Leaf metabolites of a low-phthalate-accumulating choysum (Brassica rapa var. parachinensis) variety grown in di-n-butyl phthalate-contaminated versus clean soil

Choysum is a leafy Brassica vegetable that can take up di-n-butyl phthalate (DBP), a common plasticizer that pollutes farm soils, into its edible leaves. Here the low-accumulating variety Lvbao was transplanted as seedlings into DBP-contaminated or uncontaminated soil and grown in a greenhouse for 45 days. Its leaves were then analysed by untargeted liquid chromatography–mass spectrometry in positive ion mode. The variety's lower DBP accumulation has been linked to the leaf-surface microbes it recruits, including bacteria able to degrade DBP.

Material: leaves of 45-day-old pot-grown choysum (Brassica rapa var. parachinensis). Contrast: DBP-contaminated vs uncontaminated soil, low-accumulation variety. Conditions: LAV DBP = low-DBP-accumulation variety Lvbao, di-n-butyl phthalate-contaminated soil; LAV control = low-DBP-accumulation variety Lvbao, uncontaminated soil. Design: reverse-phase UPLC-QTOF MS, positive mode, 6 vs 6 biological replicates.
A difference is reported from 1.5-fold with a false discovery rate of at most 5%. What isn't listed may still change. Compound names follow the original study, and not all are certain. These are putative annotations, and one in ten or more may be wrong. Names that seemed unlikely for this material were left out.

Of 10 compounds compared, 1 was higher and none lower in “LAV DBP” than in “LAV control”.

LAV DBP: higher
compound	factor	consistent replicates
Pyroglutamic acid	2.9-fold	6/6

Pyroglutamic acid rose in leaves from contaminated soil. It can form from glutamine or glutamate during extraction or in the ion source, so its rise may partly reflect shifts in those amino acids.